== Metabolites detected in hippocampus of senescence-accelerated SAMP8 mice (negative-ion LC-MS) ==

Hippocampi were dissected from senescence-accelerated SAMP8 mice, a strain used as a model of accelerated ageing. The mice were exposed to the anaesthetic sevoflurane, with or without time-restricted feeding, which confines food intake to a daily window. Metabolites were extracted with a cold solvent mixture and identified by untargeted reversed-phase LC-MS in negative ion mode. The list pools all conditions and records which compounds were identified, not how much of each was present.

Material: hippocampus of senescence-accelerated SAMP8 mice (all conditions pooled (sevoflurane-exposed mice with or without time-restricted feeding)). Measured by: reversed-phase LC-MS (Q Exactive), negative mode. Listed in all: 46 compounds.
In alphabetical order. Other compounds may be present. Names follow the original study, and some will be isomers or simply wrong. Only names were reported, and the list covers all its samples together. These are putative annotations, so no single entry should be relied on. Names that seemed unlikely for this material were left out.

- 1-Methyladenosine
- 13-HODE or 9-HODE
- 2-Hydroxypalmitic acid
- 2-Oxoglutaric acid
- 5'-Methylthioadenosine
- Adenosine
- Adenylosuccinic acid
- ADP
- Argininosuccinic acid
- Aspartic acid
- CDP-ethanolamine
- Cholesterol sulfate
- Citric acid
- Cysteinesulfinic acid
- Cytidine
- Deoxyinosine
- Docosahexaenoic acid
- EPA
- GDP
- GDP-fucose
- Glu-Glu
- Glutathione
- Gondoic acid
- GTP
- Guanosine
- Hypoxanthine
- Lauric acid
- LPI 20:4
- Malic acid
- Myristic acid
- N-Acetylaspartylglutamic acid
- N-Acetylglucosamine 6-phosphate
- N-Acetylneuraminic acid
- Pantothenic acid
- PC 16:0_18:1
- PC 18:1_18:1
- PE 18:0_20:4
- Phenylalanine
- Phosphate
- Phosphoethanolamine
- Ribose 5-phosphate
- Stearic acid
- Threonine
- UMP
- Uridine
- Xanthine

The list is rich in acidic intermediates of central metabolism, including citric, malic and 2-oxoglutaric acids and ribose 5-phosphate, along with purine and pyrimidine nucleotides and nucleosides. N-acetylaspartylglutamic acid, a dipeptide that is particularly abundant in the nervous system, is present. Long-chain polyunsaturated fatty acids such as docosahexaenoic acid and a phosphatidylethanolamine carrying arachidonate also appear.